== Liver lipid levels in ICR mice on control diet, high-fat diet, and high-fat diet with Lacticaseibacillus paracasei ==

Male ICR mice were fed either a control diet or a high-fat diet for 8 weeks. A third group ate the high-fat diet and received daily oral gavage of the probiotic strain Lacticaseibacillus paracasei IMAUJBC1, while the other two groups were gavaged with saline. Liver lipids were profiled by reverse-phase LC-MS/MS in positive ion mode.

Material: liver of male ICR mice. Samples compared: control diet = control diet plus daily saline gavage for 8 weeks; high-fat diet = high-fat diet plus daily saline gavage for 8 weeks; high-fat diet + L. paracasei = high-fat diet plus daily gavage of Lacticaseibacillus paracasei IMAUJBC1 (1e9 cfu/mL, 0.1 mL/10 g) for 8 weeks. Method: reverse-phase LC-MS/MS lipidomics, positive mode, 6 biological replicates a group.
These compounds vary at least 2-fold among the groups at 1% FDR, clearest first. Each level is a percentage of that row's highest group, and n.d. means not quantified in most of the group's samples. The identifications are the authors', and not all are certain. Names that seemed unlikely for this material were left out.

CE 16:1  control diet = 12, high-fat diet = 100, high-fat diet + L. paracasei = 24
TG 18:0_20:4_22:6  control diet = 100, high-fat diet = 20, high-fat diet + L. paracasei = 32
CE 18:2  control diet = 25, high-fat diet = 100, high-fat diet + L. paracasei = 41
TG 16:0_18:1_20:3  control diet = 23, high-fat diet = 100, high-fat diet + L. paracasei = 59
CE 18:1  control diet = 25, high-fat diet = 100, high-fat diet + L. paracasei = 43
PC 16:0_20:5  control diet = 29, high-fat diet = 64, high-fat diet + L. paracasei = 100
PI 18:1_20:4  control diet = 35, high-fat diet = 100, high-fat diet + L. paracasei = 82
BMP 18:1_18:2  control diet = 35, high-fat diet = 82, high-fat diet + L. paracasei = 100
Cer 18:1;O2/23:0  control diet = 39, high-fat diet = 100, high-fat diet + L. paracasei = 99
SM 18:1;O2/23:0  control diet = 41, high-fat diet = 57, high-fat diet + L. paracasei = 100
PE P-18:0_20:4  control diet = 46, high-fat diet = 70, high-fat diet + L. paracasei = 100
LPC O-18:0  control diet = 44, high-fat diet = 72, high-fat diet + L. paracasei = 100
TG 18:2_20:4_22:5  control diet = 100, high-fat diet = 43, high-fat diet + L. paracasei = 65
PE P-18:0_22:6  control diet = 50, high-fat diet = 64, high-fat diet + L. paracasei = 100

All three cholesteryl esters peak in the high-fat group and are much lower in the probiotic-treated group, which sits closer to the control. Triglycerides carrying 22:6 or 22:5 chains peak on the control diet. Two ether phosphatidylethanolamines and a sphingomyelin are highest in the probiotic group.